Title: SQDG 18:2_18:3

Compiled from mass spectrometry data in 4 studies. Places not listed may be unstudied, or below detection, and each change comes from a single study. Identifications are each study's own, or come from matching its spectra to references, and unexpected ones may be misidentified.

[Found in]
- shoot (Arabidopsis thaliana); 2 studies
- berry (Vitis vinifera); 1 study
- leaf (Zea mays); 1 study

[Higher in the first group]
- shoots of 14-day-old Arabidopsis thaliana seedlings grown in vitro; tunicamycin (100 ng/ml) vs DMSO, ire1a ire1b double mutant: 1.9× (n=6)